Polar serum metabolites in human sprinters after maximal cycling exercise versus at rest

Male sprinters, whose training emphasises glycolytic power, gave fasting venous serum at rest and five minutes after a graded cycling test to exhaustion. The samples were analysed by untargeted positive-mode LC-MS/MS, using conditions suited to amino acids, organic acids and other polar compounds.

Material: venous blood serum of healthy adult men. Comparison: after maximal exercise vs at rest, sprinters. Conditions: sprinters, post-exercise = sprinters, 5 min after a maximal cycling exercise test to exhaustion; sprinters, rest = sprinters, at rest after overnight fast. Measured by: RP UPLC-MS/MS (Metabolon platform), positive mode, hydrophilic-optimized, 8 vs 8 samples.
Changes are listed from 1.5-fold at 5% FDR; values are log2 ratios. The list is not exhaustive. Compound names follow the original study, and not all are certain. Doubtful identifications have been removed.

Of 241 compounds tested, 10 were higher and 6 lower in “sprinters, post-exercise” than in “sprinters, rest”.

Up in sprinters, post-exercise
compound,log2_ratio,consistent_replicates,q
Succinic acid,+2.2,8/8,6e-05
Phosphate,+1.4,8/8,0.005
N-Acetylleucine,+1.0,8/8,0.002
Carboxyethyl-GABA,+0.9,8/8,0.04
Argininosuccinic acid,+0.9,8/8,0.009
CAR 2:0,+0.8,8/8,0.005
N-Acetylproline,+0.8,7/8,0.03
N-Acetylglutamine,+0.7,8/8,0.005
Phosphoethanolamine,+0.7,8/8,0.009
N-Acetylisoleucine,+0.7,8/8,0.03

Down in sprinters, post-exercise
metabolite,log2_ratio,consistent_replicates,q
Cysteinesulfinic acid,-2.1,8/8,0.0008
Spermidine,-1.4,8/8,0.02
Oxindolylalanine,-1.1,8/8,0.01
Anthranilic acid,-0.9,5/5,0.04
Glycerophosphocholine,-0.8,8/8,0.0003
Guanine,-0.6,7/8,0.04

Succinate rises most strongly, followed by phosphate, with several N-acetylated amino acids, acetylcarnitine and phosphoethanolamine also up; succinate, phosphate and acetylcarnitine mark intense energy turnover. Cysteine sulfinic acid, spermidine, oxindolylalanine, anthranilic acid and glycerophosphocholine fall. The same direction of change appears in every group after the test.